== Metabolite distribution across five tissues of ripe yellow pepper fruit (positive ion mode) ==

Ripe yellow Capsicum annuum fruits were dissected into pericarp, seeds, placenta, calyx and stalk, and each tissue was profiled by untargeted reverse-phase LC-MS. Capsaicinoids, the pungent principles of chili peppers, are synthesised mainly in the placenta.

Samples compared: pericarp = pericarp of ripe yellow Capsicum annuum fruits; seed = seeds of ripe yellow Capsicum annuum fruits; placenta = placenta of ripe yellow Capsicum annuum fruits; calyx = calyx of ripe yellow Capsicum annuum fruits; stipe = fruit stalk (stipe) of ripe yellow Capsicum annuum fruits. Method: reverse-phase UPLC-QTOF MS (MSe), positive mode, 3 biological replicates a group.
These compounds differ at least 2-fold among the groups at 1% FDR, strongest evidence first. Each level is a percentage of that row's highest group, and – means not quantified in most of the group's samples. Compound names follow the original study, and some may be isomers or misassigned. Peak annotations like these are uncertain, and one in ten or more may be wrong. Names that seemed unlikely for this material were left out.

* Apigenin	pericarp = 6, seed = 10, placenta = <1, calyx = 100, stipe = 15
* LPE 18:3	pericarp = 16, seed = <1, placenta = 28, calyx = 32, stipe = 100
* Homodihydrocapsaicin	pericarp = 11, seed = 37, placenta = 100, calyx = 1, stipe = <1
* Abscisic acid	pericarp = 5, seed = <1, placenta = 16, calyx = 100, stipe = 43
* LPC 18:1	pericarp = 4, seed = 100, placenta = 3, calyx = 2, stipe = 2
* N-cis-Feruloyltyramine	pericarp = 1, seed = 12, placenta = <1, calyx = 100, stipe = 31
* MG 18:3	pericarp = 97, seed = 2, placenta = 11, calyx = 48, stipe = 100
* Nordihydrocapsaicin	pericarp = 25, seed = 54, placenta = 100, calyx = 2, stipe = <1
* 9,10,13-TriHOME	pericarp = 4, seed = 29, placenta = 10, calyx = 100, stipe = 92
* Biotin	pericarp = 2, seed = 18, placenta = 14, calyx = 100, stipe = 87
* LPC 18:2	pericarp = 5, seed = 100, placenta = 8, calyx = 6, stipe = 10
* Dihydrocapsaicin	pericarp = 28, seed = 67, placenta = 100, calyx = 4, stipe = 2
* LPC 16:0	pericarp = 8, seed = 100, placenta = 12, calyx = 6, stipe = 9
* LPC 18:3	pericarp = 11, seed = 5, placenta = 36, calyx = 32, stipe = 100
* Ala-Leu	pericarp = 45, seed = 13, placenta = 100, calyx = 9, stipe = 4
* Phenylalanine	pericarp = 55, seed = 43, placenta = 100, calyx = 10, stipe = 10
* Leu-Leu	pericarp = 71, seed = 13, placenta = 100, calyx = 34, stipe = 54
* Thr-Trp	pericarp = 9, seed = 8, placenta = 17, calyx = 100, stipe = 17
* Phe-Ile	pericarp = 36, seed = 100, placenta = 89, calyx = 13, stipe = 18
* DG 18:2_18:3	pericarp = 28, seed = 16, placenta = 18, calyx = 54, stipe = 100
* MGDG 18:3_18:3	pericarp = 83, seed = 25, placenta = 38, calyx = 77, stipe = 100
* Pipecolic acid	pericarp = 41, seed = 96, placenta = 100, calyx = 30, stipe = 19
* Capsaicin glucoside	pericarp = 18, seed = 14, placenta = 100, calyx = 21, stipe = 7
* MG 18:2	pericarp = 49, seed = 32, placenta = 36, calyx = 76, stipe = 100
* LPE 16:0	pericarp = 38, seed = 100, placenta = 53, calyx = 26, stipe = 60
* DG 16:0_18:3	pericarp = 19, seed = 48, placenta = 100, calyx = 18, stipe = 36

The capsaicinoids dihydrocapsaicin, nordihydrocapsaicin and homodihydrocapsaicin all peak in the placenta, and are lower in seed and pericarp and much lower in calyx and stalk. Lysophosphatidylcholines with 16:0, 18:1 and 18:2 chains peak in seeds. Apigenin, abscisic acid and N-cis-feruloyltyramine peak in the calyx.